# Metabolites of Toxoplasma gondii tachyzoites after triple depletion of the micropore proteins Kelch13, EPS15 and PPG1, compared with the parental TIR1 line

Toxoplasma gondii tachyzoites were grown for 36 h with auxin in human foreskin fibroblasts, released from host cells on ice, filtered and analysed by GC-MS. In the test line, Kelch13, EPS15 and PPG1 carry auxin-inducible degrons and are degraded by the TIR1 auxin receptor; the parental TIR1 line received the same auxin. These three proteins belong to the micropore, a plasma-membrane invagination the parasite uses to take up host-cell material by endocytosis.

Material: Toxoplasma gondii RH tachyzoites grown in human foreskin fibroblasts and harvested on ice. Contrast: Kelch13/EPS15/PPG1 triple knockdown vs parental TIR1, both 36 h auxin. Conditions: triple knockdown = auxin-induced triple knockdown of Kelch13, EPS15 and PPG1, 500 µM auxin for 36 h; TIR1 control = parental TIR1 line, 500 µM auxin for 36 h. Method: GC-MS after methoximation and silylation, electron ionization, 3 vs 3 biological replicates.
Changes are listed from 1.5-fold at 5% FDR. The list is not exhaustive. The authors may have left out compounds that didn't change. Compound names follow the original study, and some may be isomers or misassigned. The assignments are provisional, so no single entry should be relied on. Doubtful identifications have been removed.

Of 39 compounds tested, none was higher and 9 lower in “triple knockdown” than in “TIR1 control”.

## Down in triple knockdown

| Molecule | Factor | Consistent replicates |
| --- | --- | --- |
| GABA | 5.6x | 3/3 |
| Succinic acid | 3.2x | 3/3 |
| Malic acid | 2.7x | 3/3 |
| Pipecolic acid | 2.6x | 3/3 |
| Fructose 6-phosphate | 2.6x | 3/3 |
| Fumaric acid | 2.4x | 3/3 |
| myo-Inositol | 2.3x | 3/3 |
| Inosine | 2.1x | 3/3 |
| Gluconic acid | 2.1x | 3/3 |

All the changes are decreases. They include GABA and the TCA-cycle intermediates succinate, malate and fumarate, as well as fructose 6-phosphate and inosine. Kelch13 depletion alone produces a similar pattern. Depleted parasites grow poorly, so some of these differences may reflect reduced fitness rather than a specific nutrient defect.